Title: Metabolites detected in mouse kidney by positive-mode reverse-phase LC-MS

Kidney tissue from C57BL/6 mice was profiled by untargeted metabolomics. The mice were healthy controls, mice made hyperuricemic, or hyperuricemic mice treated with the gut bacterium Roseburia intestinalis. Methanol/water extracts were separated by reverse-phase liquid chromatography and analysed with positive-mode electrospray on a high-resolution mass spectrometer. The list gives the compounds identified across all kidneys together, without amounts.

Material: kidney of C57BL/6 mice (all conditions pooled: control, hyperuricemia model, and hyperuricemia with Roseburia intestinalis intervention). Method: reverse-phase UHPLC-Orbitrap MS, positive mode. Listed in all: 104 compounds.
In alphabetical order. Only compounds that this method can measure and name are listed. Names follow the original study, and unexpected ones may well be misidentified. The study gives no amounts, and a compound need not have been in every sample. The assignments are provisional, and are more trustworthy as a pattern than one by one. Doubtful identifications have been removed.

1-Methyladenosine
1-Methylhistamine
2-Methylbutyrylcarnitine
4'-Phosphopantothenic acid
4-Guanidinobutanoic acid
5'-Methylthioadenosine
5-Hydroxylysine
7-Methylguanine
7-Methylguanosine
Adenosine
Ala-Leu
Ala-Phe
Ala-Val
AMP
Anthranilic acid
Argininosuccinic acid
Aspartic acid
Butyrylglycine
CAR 16:0
CAR 18:1
CAR 18:2
CAR 20:4
CAR 2:0
CAR 3:0
CAR 5:0
Carnitine
cis-Aconitic acid
Citrulline
Corticosterone
Creatine
Cystine
Ergothioneine
FAD
FMN
GABA
gamma-Glu-Phe
gamma-Glu-Val
Glu-Ala
Glu-Ile
Glutamine
Glutarylcarnitine
Gly-Pro
Glycerophosphocholine
Glycine
Guanidoacetic acid
Histidine
Hypoxanthine
Isoleucine
Kynurenic acid
Kynurenine
Leu-Ile
LPC 14:0
LPC 15:0
LPC 16:1
LPC 17:0
LPC 18:0
LPC 18:1
LPC 18:2
LPC 20:3
LPC 20:4
LPC 22:6
LPE 16:1
LPE 22:6
Lysine
Methionine
Methionine sulfoxide
MG 18:1
N,N'-Dimethylarginine
N-Acetylgalactosamine
N-Acetylneuraminic acid
N6,N6,N6-Trimethyllysine
N6-Acetyllysine
Oleoyl ethanolamide
Ornithine
Palmitoylethanolamide
PC 14:0_16:0
PC 16:1_20:4
PC 18:1_22:6
PC 32:2
PC 34:2
PC O-16:0_20:4
PC O-38:6
PE 16:0_22:6
PE O-16:1/22:6
PE O-18:2/22:6
Phenylalanine
Phosphocholine
Picolinic acid
Pro-Ala
Pro-Hyp
Proline
PS 18:0_20:4
Saccharopine
Sarcosine
Sorbitol
Spermidine
Spermine
Sphingosine
Stearoyl ethanolamide
Taurocholic acid
Trimethylamine N-oxide
Tryptophan
Uracil
Valine

Carnitine and a range of short- and long-chain acylcarnitines are detected, in keeping with the heavy reliance of renal tubules on fatty-acid oxidation. Citrulline and argininosuccinic acid point to the arginine-synthesis steps carried out in the kidney. Guanidoacetic acid reflects the first step of creatine synthesis, which takes place largely in the kidney; creatine itself is made from it mainly in the liver.